**Targeted metabolite panel of colonic contents from mice housed at room temperature**

Colonic contents were collected from mice kept at room temperature. These mice are the reference group for a study of 14 days of cold exposure at 6°C, which drives beige fat formation in subcutaneous white adipose tissue. A targeted, derivatization-based UPLC-MS/MS panel measured short-chain fatty acids, long-chain fatty acids, amino acids, sugars, bile acids and microbial aromatic acids. The study focuses on 3-phenylpropionic acid (hydrocinnamic acid), an aromatic acid that gut bacteria such as Prevotella copri produce from phenylalanine.

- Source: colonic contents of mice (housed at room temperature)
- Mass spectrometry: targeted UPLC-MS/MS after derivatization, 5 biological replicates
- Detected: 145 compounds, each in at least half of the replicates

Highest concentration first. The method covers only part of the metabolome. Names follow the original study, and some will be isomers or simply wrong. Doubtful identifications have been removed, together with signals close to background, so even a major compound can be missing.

| rank | compound |
| --- | --- |
| 1 | Acetic acid |
| 2 | Oleic acid |
| 3 | Glucose |
| 4 | Alanine |
| 5 | Lysine |
| 6 | Glutamic acid |
| 7 | Xylose |
| 8 | Linoleic acid |
| 9 | Glycine |
| 10 | Leucine |
| 11 | Isoleucine |
| 12 | Butyric acid |
| 13 | Phenylacetic acid |
| 14 | Lactic acid |
| 15 | Aspartic acid |
| 16 | Serine |
| 17 | Valine |
| 18 | Arginine |
| 19 | Citrulline |
| 20 | Creatine |
| 21 | Proline |
| 22 | Glutamine |
| 23 | Phenylalanine |
| 24 | Malic acid |
| 25 | Tyrosine |
| 26 | Threonine |
| 27 | Succinic acid |
| 28 | Methionine |
| 29 | N-Acetylglucosamine |
| 30 | Arachidonic acid |
| 31 | beta-Muricholic acid |
| 32 | Isobutyric acid |
| 33 | Ketoleucine |
| 34 | Methylmalonic acid |
| 35 | Rhamnose |
| 36 | omega-Muricholic acid |
| 37 | Histidine |
| 38 | Ornithine |
| 39 | Docosahexaenoic acid |
| 40 | Palmitoleic acid |
| 41 | 3-Methyl-2-oxovaleric acid |
| 42 | Isovaleric acid |
| 43 | Valeric acid |
| 44 | Dihomo-gamma-linolenic acid |
| 45 | Tryptophan |
| 46 | Homoserine |
| 47 | 4-Hydroxyphenylacetic acid |
| 48 | Asparagine |
| 49 | Nicotinic acid |
| 50 | 2-Aminobutyric acid |
| 51 | Sarcosine |
| 52 | Citric acid |
| 53 | alpha-Linolenic acid |
| 54 | 3-Hydroxybutyric acid |
| 55 | Fumaric acid |
| 56 | alpha-Muricholic acid |
| 57 | Carnitine |
| 58 | beta-Alanine |
| 59 | Cholic acid |
| 60 | 2-Oxoglutaric acid |
| 61 | Myristic acid |
| 62 | Pentadecanoic acid |
| 63 | EPA |
| 64 | Caproic acid |
| 65 | Hyodeoxycholic acid |
| 66 | Phenylpyruvic acid |
| 67 | Docosapentaenoic acid |
| 68 | Lithocholic acid |
| 69 | Fructose |
| 70 | Glycolic acid |
| 71 | 7-Dehydrocholic acid |
| 72 | CAR 2:0 |
| 73 | Tauro-alpha-muricholic acid or Tauro-beta-muricholic acid |
| 74 | Adrenic acid |
| 75 | Lauric acid |
| 76 | Azelaic acid |
| 77 | gamma-Linolenic acid |
| 78 | Hydroxypropionic acid |
| 79 | Crotonic acid |
| 80 | Caprylic acid |
| 81 | 3-Hydroxyphenylacetic acid |
| 82 | Pipecolic acid |
| 83 | GABA |
| 84 | Ursodeoxycholic acid |
| 85 | Imidazolepropionic acid |
| 86 | Glyceric acid |
| 87 | 4-Hydroxybenzoic acid |
| 88 | Suberic acid |
| 89 | 2-Hydroxybutyric acid |
| 90 | FA 22:5 |
| 91 | Dimethylglycine |
| 92 | Nonanoic acid |
| 93 | Chenodeoxycholic acid |
| 94 | Taurocholic acid |
| 95 | Glutaric acid |
| 96 | Myristoleic acid |
| 97 | Capric acid |
| 98 | Hydrocinnamic acid |
| 99 | Hyocholic acid |
| 100 | Hydroxyphenyllactic acid |
| 101 | 2-Hydroxycaproic acid |
| 102 | 3-Nitrotyrosine |
| 103 | Gluconolactone |
| 104 | Malonic acid |
| 105 | Isoallolithocholic acid |
| 106 | Tauro-muricholic acid |
| 107 | Dihydrocaffeic acid |
| 108 | Heptanoic acid |
| 109 | N-Acetyltryptophan |
| 110 | Indole-3-acetic acid |
| 111 | Citramalic acid |
| 112 | Vanillic acid |
| 113 | Isolithocholic acid |
| 114 | Tauroursodeoxycholic acid |
| 115 | Salicyluric acid |
| 116 | 7-Ketolithocholic acid |
| 117 | 2-Methylhexanoic acid |
| 118 | Kynurenine |
| 119 | Norcholic acid |
| 120 | Picolinic acid |
| 121 | Phenyllactic acid |
| 122 | Indole-3-carboxylic acid |
| 123 | Homovanillic acid |
| 124 | Indole-3-propionic acid |
| 125 | Mandelic acid |
| 126 | Taurochenodeoxycholic acid |
| 127 | Isocitric acid |
| 128 | CAR 3:0 |
| 129 | N-Acetylserotonin |
| 130 | Taurodeoxycholic acid |
| 131 | 2-Oxoadipic acid |
| 132 | Hippuric acid |
| 133 | N-Phenylacetylphenylalanine |
| 134 | 2-Hydroxyphenylacetic acid |
| 135 | 3-Chlorotyrosine |
| 136 | Citraconic acid |
| 137 | Itaconic acid |
| 138 | Glycochenodeoxycholic acid |
| 139 | Glycodeoxycholic acid |
| 140 | 3-(3-Hydroxyphenyl)-3-hydroxypropanoic acid |
| 141 | Indoleacrylic acid |
| 142 | 5-Hydroxytryptophan |
| 143 | Phenylacetylglutamine |
| 144 | Cinnamic acid |
| 145 | 2-Hydroxycinnamic acid |

Acetic acid leads the list and butyric acid is also prominent, with isobutyric, isovaleric and valeric acids present at lower levels, reflecting bacterial fermentation in the colon. Among bile acids, beta- and omega-muricholic acids exceed cholic acid, which fits the rodent-specific muricholate pool. Because the panel is targeted, only predefined compounds could be quantified.